20-HETE

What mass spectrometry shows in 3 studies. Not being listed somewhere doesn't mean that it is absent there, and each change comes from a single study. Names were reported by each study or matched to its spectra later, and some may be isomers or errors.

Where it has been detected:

* blood plasma (Homo sapiens)	1 study
* HCCLM3 cells (Homo sapiens)	1 study
* blood serum (Mus musculus)	1 study